Indole-3-acetic acid

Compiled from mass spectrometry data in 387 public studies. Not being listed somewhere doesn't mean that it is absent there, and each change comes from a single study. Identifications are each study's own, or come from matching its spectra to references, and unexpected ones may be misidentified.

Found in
  blood serum (Homo sapiens)  41 studies
  feces (Homo sapiens)  35 studies
  blood plasma (Homo sapiens)  34 studies
  blood serum (Mus musculus)  33 studies
  feces (Mus musculus)  33 studies
  urine (Homo sapiens)  10 studies
  cecal contents (Mus musculus)  10 studies
  blood plasma (Mus musculus)  10 studies
  blood serum (Rattus norvegicus)  9 studies
  colon contents (Mus musculus)  8 studies
  liver (Mus musculus)  7 studies
  rumen fluid (Bos taurus)  6 studies
  saliva (Homo sapiens)  6 studies
  cecal contents (Gallus gallus)  5 studies
  blood plasma (Bos taurus)  4 studies
  intestinal contents (Mus musculus)  4 studies
  cecal contents (Rattus norvegicus)  4 studies
  feces (Rattus norvegicus)  4 studies
  blood serum (Sus scrofa)  4 studies
  feces (Bos taurus)  3 studies
  blood serum (Bos taurus)  3 studies
  colon (Mus musculus)  3 studies
  blood serum (Ovis aries)  3 studies
  blood plasma (Rattus norvegicus)  3 studies
  rumen fluid (Capra hircus)  2 studies
  blood serum (Capra hircus)  2 studies
  blood plasma (Gallus gallus)  2 studies
  blood serum (Gallus gallus)  2 studies
  root (Glycine max)  2 studies
  sputum (Homo sapiens)  2 studies
  intestinal contents (Larimichthys crocea)  2 studies
  brain (Mus musculus)  2 studies
  grain (Oryza sativa)  2 studies
  rumen fluid (Ovis aries)  2 studies
  urine (Rattus norvegicus)  2 studies
  feces (Sus scrofa)  2 studies
  blood plasma (Sus scrofa)  2 studies
  cultured cells (Acinetobacter baumannii)  1 study
  jejunal contents (Anas platyrhynchos)  1 study
  root (Arabidopsis thaliana)  1 study
  leaf (Arabidopsis thaliana)  1 study
  leaf (Arabidopsis thaliana with Pseudomonas syringae)  1 study
  cell suspension culture (Arabidopsis thaliana)  1 study
  cultured cells (Bacillus siamensis)  1 study
  blood serum (Bos grunniens)  1 study
  rumen fluid (Bos grunniens)  1 study
  jejunum (Bos grunniens)  1 study
  jejunum (Bos grunniens with Escherichia coli)  1 study
  jejunum (Bos grunniens with Escherichia coli with Pediococcus pentosaceus)  1 study
  rumen epithelium (Bos taurus)  1 study
  jejunal contents (Bos taurus)  1 study
  rectal contents (Bos taurus)  1 study
  leaf (Bougainvillea spectabilis)  1 study
  mesophyll cells (Brassica napus)  1 study
  guard cells (Brassica napus)  1 study
  tea infusion (Camellia sinensis)  1 study
  leaf (Camellia sinensis)  1 study
  cultured cells (Candida glabrata)  1 study
  blood serum (Canis lupus familiaris)  1 study
  blood plasma (Capra hircus)  1 study
  rectal contents (Capra hircus)  1 study
  uterus (Capra hircus)  1 study
  shoot apical meristem (Carica papaya)  1 study
  cultured cells (Chaetoceros affinis)  1 study
  seed (Chenopodium quinoa)  1 study
  mycelium (Cytospora chrysosperma)  1 study
  bract (Ephedra monosperma)  1 study
  blood serum (Felis catus)  1 study
  feces (Felis catus)  1 study
  blood plasma (Gallus gallus with Mycoplasma synoviae)  1 study
  cecum (Gallus gallus)  1 study
  feces (Gallus gallus)  1 study
  liver (Gallus gallus)  1 study
  subcutaneous adipose tissue (Gallus gallus domesticus)  1 study
  cultured cells (Gephyrocapsa oceanica)  1 study
  fermented soybean (Glycine max)  1 study
  HEK293 cells (Homo sapiens)  1 study
  vagina (Homo sapiens)  1 study
  colostrum (Homo sapiens)  1 study
  dried blood spot (Homo sapiens)  1 study
  cerebrospinal fluid (Homo sapiens)  1 study
  platelets (Homo sapiens)  1 study
  kidney (Homo sapiens)  1 study
  breast milk (Homo sapiens)  1 study
  skin (Homo sapiens)  1 study
  patient-derived xenograft tumor (Homo sapiens with Mus musculus)  1 study
  breast tumor (Homo sapiens)  1 study
  HepaRG cells (Homo sapiens)  1 study
  semen (Homo sapiens)  1 study
  follicular fluid (Homo sapiens)  1 study
  pancreas (Homo sapiens)  1 study
  root (Medicago sativa)  1 study
  leaf (Medicago sativa)  1 study
  ileal contents (Mus musculus)  1 study
  feces (Mus musculus with Romboutsia ilealis)  1 study
  brown adipocytes (Mus musculus)  1 study
  hepatocellular carcinoma (Mus musculus)  1 study
  hippocampus (Mus musculus)  1 study
  feces (Mus musculus with Limosilactobacillus fermentum)  1 study
  heart (Mus musculus)  1 study
  intestine (Mus musculus)  1 study
  colorectal tumor (Mus musculus)  1 study
  colonic contents (Mus musculus)  1 study
  gut contents (Mus musculus)  1 study
  placenta (Mus musculus)  1 study
  fetal serum (Mus musculus)  1 study
  urine (Mus musculus)  1 study
  kidney (Mus musculus)  1 study
  leaf (Nicotiana benthamiana)  1 study
  leaf (Nicotiana tabacum with Bacillus velezensis)  1 study
  leaf (Nicotiana tabacum)  1 study
  root (Nicotiana tabacum)  1 study
  blood plasma (Oryctolagus cuniculus)  1 study
  blood plasma (Ovis aries)  1 study
  feces (Ovis aries)  1 study
  rumen contents (Ovis aries)  1 study
  feces (Panthera tigris altaica)  1 study
  leaf (Polygonatum kingianum)  1 study
  cultured cells (Proteus mirabilis)  1 study
  cultured cells (Prymnesium polylepis)  1 study
  colon contents (Rattus norvegicus)  1 study
  esophagus (Rattus norvegicus)  1 study
  myocardium (Rattus norvegicus)  1 study
  intestinal contents (Rattus norvegicus)  1 study
  liver (Rattus norvegicus)  1 study
  midgut (Sesamia inferens)  1 study
  leaf (Solanum lycopersicum)  1 study
  root tip (Solanum lycopersicum)  1 study
  seed (Sorghum bicolor)  1 study
  cecal content (Sus scrofa)  1 study
  cervix (Sus scrofa)  1 study
  endometrium (Sus scrofa)  1 study
  colon contents (Sus scrofa)  1 study
  feces (Trachemys scripta elegans)  1 study
  anther (Triticum aestivum with Fusarium graminearum)  1 study
  leaf (Triticum aestivum)  1 study
  seminal plasma (Tursiops truncatus)  1 study
  leaf (Zea mays)  1 study
  compost (microbial community)  1 study
  forest soil (microbial community)  1 study
  aerobic granular sludge (microbial community)  1 study
  fermented soybean (microbial community with Glycine max)  1 study
  stinky tofu brine (microbial community with Glycine max)  1 study
  cecal microbiota culture (microbial community with Mus musculus)  1 study

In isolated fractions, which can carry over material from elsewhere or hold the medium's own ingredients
  cultured cells, culture medium (Bacillus sp. HC-1)  1 study
  cultured cells, culture medium (Bacillus subtilis)  1 study
  root apoplastic fluid, culture medium (Brassica rapa with Pseudomonas sp.)  1 study
  duodenum, mucus (Camelus bactrianus)  1 study
  jejunum, mucus (Camelus bactrianus)  1 study
  ileum, mucus (Camelus bactrianus)  1 study
  cultured cells, culture medium (Enterococcus faecium)  1 study
  cultured cells, culture medium (Gordonia sp. HAEJ-1)  1 study
  seawater, dissolved metabolites (Gorgonia ventalina)  1 study
  urine, extracellular vesicles (Homo sapiens)  1 study
  Ect1/E6E7 cells, culture medium (Homo sapiens with Lactobacillus crispatus)  1 study
  VK2/E6E7 cells, culture medium (Homo sapiens with Lactobacillus crispatus)  1 study
  HepG2 cells, culture medium (Homo sapiens)  1 study
  HepaRG cells, culture medium (Homo sapiens)  1 study
  hepatocytes, culture medium (Homo sapiens)  1 study
  cultured cells, culture medium (Klebsiella aerogenes)  1 study
  cultured cells, culture medium (Lacticaseibacillus rhamnosus)  1 study
  cultured cells, culture medium (Leucobacter sp. HA-1 with Bacillus sp. HC-1)  1 study
  cultured cells, culture medium (Leucobacter sp. HA-1 with Gordonia sp. HAEJ-1)  1 study
  root, root exudates (Musa acuminata)  1 study
  cultured cells, culture medium (Providencia stuartii)  1 study
  cultured cells, culture medium (Pseudarthrobacter oxydans)  1 study
  cultured cells, culture medium (Streptomyces sp. HU2014)  1 study
  cultured cells, culture medium (Synechococcus elongatus)  1 study
  root exudates (Zostera marina)  1 study
  synthetic bacterial community culture, culture medium (microbial community)  1 study
  sponge-associated seawater, dissolved organic matter (microbial community with Ircinia strobilina)  1 study
  sponge-associated seawater, dissolved organic matter (microbial community with Niphates digitalis)  1 study

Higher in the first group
  blood plasma of 40-week-old rats | spontaneously hypertensive rats vs Wistar-Kyoto rats | 4.2-fold (n=6)
  human blood serum | non-functioning pituitary neuroendocrine tumor vs healthy | 3-fold (n=17)
  blood serum of adults | anemia of chronic renal failure vs healthy controls | 1.7-fold (n=20)
  serum of C57BL/6 mice | cholecystectomy vs sham operation, 6 weeks after surgery | 1.6-fold (n=6)
  fasting blood serum from adults | diabetic kidney disease vs controls | 2.5-fold (n=8)
  blood serum of 24-week-old FVB mice | high-fat diet vs control diet, both wild type | 1.6-fold (n=6)
  blood serum of female Jining Grey goats | 60 days old vs 1 day old | 8.7-fold (n=10)
  cecal content of 7-week-old female C57BL/6 mice | Charles River (hyperparasitemia-susceptible) vs Jackson (resistant) vendor mice | 2.1-fold (n=6)
  culture supernatant of 1/10 LB medium supplemented with Bacillus sp. HC-1 cell-lysate supernatant | Leucobacter sp. HA-1 grown vs uninoculated, in medium with Bacillus sp. HC-1 lysate | 1.8-fold (n=3)
  conditioned MRS medium of Lacticaseibacillus rhamnosus M2b cultures | uric acid (6400 µmol/L, 48 h) vs MRS medium alone | 1.6-fold (n=6)
  cultured cells of the haptophyte Prymnesium (Chrysochromulina) polylepis CCMP1757 | nitrogen stress vs nutrient replete | 2.2-fold (n=3)
  feces of human infants at risk of allergy | 12 months vs 6 months, vaginally delivered non-allergic infants | 3.3-fold (n=39)
  human feces | inflammatory bowel disease vs healthy controls | 3.1-fold (n=43)
  dehusked grain of Hassawi red rice (Oryza sativa) | multiplex Hd2/Hd4/Hd5/GS3/GN1a/Sd1 mutant vs wild type | 2.6-fold (n=3)
  intestinal digesta of female ICR mice after antibiotic treatment and fecal microbiota transplantation | young-donor vs aged-donor fecal microbiota transplant, both in aged mice | 2.7-fold (n=6)
  liver of adult male C57BL/6J mice | high-fat diet vs standard diet, wild type | 1.7-fold (n=5)
  roots of field-grown Medicago sativa (alfalfa) on saline-alkali soil | October (5 °C soil, cold acclimation) vs September (20 °C soil), cv. Blue Moon | 2.2-fold (n=4)
  roots of field-grown Medicago sativa (alfalfa) on saline-alkali soil | October (5 °C soil, cold acclimation) vs September (20 °C soil), cv. Zhaodong | 4-fold (n=4)
  roots of Glycine max plants at 85 days | high-protein low-oil substitution line vs Suinong14 | 1.8-fold (n=6)
  developing grains of Sorghum bicolor 32 days after flowering | glutinous cultivar GJH1 vs non-glutinous cultivar BTx623 | 3.6-fold (n=3)
  Changsha stinky tofu fermentation brine | 15 days vs 0 days of fermentation | 17-fold (n=6)
  Changsha stinky tofu fermentation brine | 30 days vs 0 days of fermentation | 53-fold (n=6)
  Changsha stinky tofu fermentation brine | 45 days vs 0 days of fermentation | 40-fold (n=6)
  Changsha stinky tofu fermentation brine | 60 days vs 0 days of fermentation | 18-fold (n=6)
  uterus of female Jining Gray goats | 2 months old vs newborn | 44-fold (n=5)

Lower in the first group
  human EDTA blood plasma from adults in HLA-identical sibling stem cell transplant pairs | acute GVHD onset vs no GVHD (day 90), allogeneic stem cell transplant recipients | 2.1-fold (n=26)
  human EDTA blood plasma from adults in HLA-identical sibling stem cell transplant pairs | transplant recipients at acute GVHD onset vs healthy sibling donors | 2.3-fold (n=26)
  blood serum of BALB/c mice | co-housed with pet store mice (4 weeks) vs specific pathogen-free, BALB/c | 1.8-fold (n=6)
  serum of male C57BL/6 mice | intratracheal LPS (8 h) vs saline | 2.6-fold (n=5)
  blood serum of C57BL/6 mice with cerulein-induced acute pancreatitis | Saccharomyces boulardii vs none, both with acute pancreatitis | 1.8-fold (n=6)
  serum of adult COVID-19 patients without major comorbidities | critical vs asymptomatic COVID-19 | 1.6-fold (n=5)
  serum of adult COVID-19 patients without major comorbidities | fatal vs asymptomatic COVID-19 | 1.6-fold (n=16)
  human blood serum | liver cirrhosis vs healthy | 1.8-fold (n=26)
  colon tissue of male C57BL/6 mice | DSS-induced colitis vs healthy control | 5-fold (n=6)
  feces of pet cats | alimentary small cell lymphoma vs healthy | 3.4-fold (n=11)
  feces of adults | pulmonary tuberculosis vs healthy | 1.7-fold (n=13)
  feces of female C57BL/6J mice | antibiotic treatment vs untreated | 2.8-fold (n=8)
  black soybeans during Sojae Semen Praeparatum fermentation | day 5 pre-fermentation vs day 0 steamed beans | 5.7-fold (n=3)
  black soybeans during Sojae Semen Praeparatum fermentation | day 20 post-fermentation vs day 0 steamed beans | 5.2-fold (n=3)
  mycelium of Cytospora chrysosperma strain CFCC 89981 grown 2 days in potato dextrose broth with sterilized poplar branches | CcPmk1 deletion vs wild type | 4-fold (n=5)
  roots of Nicotiana tabacum plants grown in rhizoboxes | chemical plus bio-organic fertilizer vs chemical fertilizer alone | 2.6-fold (n=3)
  roots of Nicotiana tabacum plants grown in rhizoboxes | chemical plus organic fertilizer vs chemical fertilizer alone | 1.8-fold (n=3)

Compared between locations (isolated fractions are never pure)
  Mus musculus | colonic vs duodenal contents, control mice | 16-fold higher (n=6)
  Solanum lycopersicum | root tip vs leaf, control plants | 4.6-fold higher (n=6)
  Ephedra monosperma | stem vs bract, first developmental stage | 37-fold lower (n=3)
  Ephedra monosperma | stem vs bract, second developmental stage | 5.5-fold lower (n=3)
  Ephedra monosperma | stem vs bract, third developmental stage | 11-fold lower (n=3)
  Ephedra monosperma | stem vs bract, fourth developmental stage | quantified only in bract stage 4 (n=3)